Metabolites identified in serum of C57BL/6J mice with or without inguinal fat removal

Blood serum was taken from adult male C57BL/6J mice that had their inguinal subcutaneous white fat surgically removed or had a sham operation. The serum was profiled by untargeted liquid chromatography–mass spectrometry in positive ion mode. The study asked whether subcutaneous fat sends signals through the blood that support IgA production in the gut, with retinoic acid as the leading candidate. This page lists compound names reported across all samples, without amounts.

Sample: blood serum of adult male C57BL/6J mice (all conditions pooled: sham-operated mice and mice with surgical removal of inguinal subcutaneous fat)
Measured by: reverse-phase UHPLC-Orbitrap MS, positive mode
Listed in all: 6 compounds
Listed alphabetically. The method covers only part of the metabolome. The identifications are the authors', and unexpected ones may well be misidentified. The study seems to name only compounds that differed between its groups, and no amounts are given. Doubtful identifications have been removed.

CAR 16:0
LPC 18:3
LPC 20:5
LPC P-16:0
LPE 16:0
Ureidopropionic acid

Most of the names are lysophospholipids: lysophosphatidylcholines, one of them a plasmalogen form (LPC P-16:0), and a lysophosphatidylethanolamine. Also listed are palmitoylcarnitine (CAR 16:0), a carrier form of a fatty acid that is moving into mitochondria, and ureidopropionic acid, an intermediate in the breakdown of uracil. The list is short and gives no ranking by abundance.